Title: Escherichia coli clinical isolate B36: polar metabolites after 2 h in pooled human serum versus RPMI 1640

Cells of a bloodstream Escherichia coli isolate were grown overnight in rich broth and split. One portion was incubated for two hours in pooled human serum and the other in RPMI 1640 medium. The cells were then quenched, washed and analysed by targeted GC-MS/MS. Serum exposure is used here as a laboratory model of the nutrient and osmotic conditions that bacteria meet in the bloodstream.

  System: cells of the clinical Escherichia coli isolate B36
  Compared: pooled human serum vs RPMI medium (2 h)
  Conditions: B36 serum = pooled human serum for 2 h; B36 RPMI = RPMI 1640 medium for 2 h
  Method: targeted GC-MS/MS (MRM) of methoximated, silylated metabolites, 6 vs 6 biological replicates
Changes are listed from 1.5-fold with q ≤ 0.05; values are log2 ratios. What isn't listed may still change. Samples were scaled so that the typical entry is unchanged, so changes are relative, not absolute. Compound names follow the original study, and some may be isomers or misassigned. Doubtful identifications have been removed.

Of 98 compounds tested, 6 were higher and 10 lower in “B36 serum” than in “B36 RPMI”.

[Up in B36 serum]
  Cadaverine  +3.6, 6/6 agree, q=0.006
  Glutaric acid  +2.2, 6/6 agree, q=0.003
  2-Aminoadipic acid  +1.4, 6/6 agree, q=0.03
  Arabinose  +0.9, 6/6 agree, q=0.03
  Tyrosine  +0.9, 6/6 agree, q=0.004
  Oleic acid  +0.8, 6/6 agree, q=0.01

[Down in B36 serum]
  N-Acetylmannosamine  -3.0, 6/6 agree, q=0.004
  2-Hydroxy-3-methylbutyric acid  -3.0, 6/6 agree, q=0.003
  4-Aminobenzoic acid  -2.1, 3/3 agree, q=0.009
  Phenylacetic acid  -2.1, 6/6 agree, q=0.005
  Erythritol  -2.0, 6/6 agree, q=3e-06
  Xanthine  -1.6, 6/6 agree, q=0.01
  4-Hydroxybenzoic acid  -1.5, 6/6 agree, q=0.003
  Threonine  -1.3, 6/6 agree, q=0.004
  Serine  -1.1, 6/6 agree, q=0.02
  Malic acid  -1.0, 6/6 agree, q=0.01

Cadaverine, a polyamine made by decarboxylating lysine, rises most strongly, together with glutaric and 2-aminoadipic acids, which are lysine breakdown products. Several aromatic acids are lower in serum-exposed cells, including 4-aminobenzoic acid. RPMI 1640 contains 4-aminobenzoic acid, so this drop partly reflects what the medium supplies.